**Retinal lipid changes at postnatal day 15 in the mouse oxygen-induced retinopathy model, negative mode**

In this model, pups breathe 75% oxygen from postnatal day 7 to 12 and are then returned to room air. The retina then becomes hypoxic, and abnormal neovascular tufts begin to form. Retinas were collected at postnatal day 15 and compared with those of age-matched pups raised in room air, using negative-mode reverse-phase LC-MS.

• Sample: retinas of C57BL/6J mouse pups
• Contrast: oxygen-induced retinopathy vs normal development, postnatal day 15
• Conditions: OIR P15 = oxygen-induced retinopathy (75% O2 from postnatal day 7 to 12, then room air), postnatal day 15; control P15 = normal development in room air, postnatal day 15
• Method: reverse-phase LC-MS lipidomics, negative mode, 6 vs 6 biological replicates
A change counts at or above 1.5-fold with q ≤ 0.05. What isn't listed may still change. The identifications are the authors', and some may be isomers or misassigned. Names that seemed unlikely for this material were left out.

Of 179 compounds tested, 5 were higher and 3 lower in “OIR P15” than in “control P15”.

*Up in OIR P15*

| molecule | factor | consistent replicates | q |
| --- | --- | --- | --- |
| PI 18:0_20:3 | 2.6× | 6/6 | 0.005 |
| PE 18:0_20:3 | 1.9× | 6/6 | 0.001 |
| PE P-18:1/18:1 | 1.6× | 6/6 | 0.001 |
| PE P-16:0/22:3 | 1.5× | 6/6 | 0.03 |
| PE 16:1_18:1 | 1.5× | 6/6 | 0.006 |

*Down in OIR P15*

| compound | factor | consistent replicates | q |
| --- | --- | --- | --- |
| PE P-18:2/22:6 | 1.7× | 6/6 | 0.003 |
| FA 22:6 | 1.5× | 6/6 | 0.01 |
| PE 18:2_22:6 | 1.5× | 6/6 | 0.004 |

Species carrying a 20:3 chain, PI 18:0_20:3 and PE 18:0_20:3, are higher in retinopathy retinas, while free DHA and a 22:6-containing plasmalogen are lower. Part of this pattern resembles younger normal retinas, which suggests a contribution from delayed maturation after hyperoxia.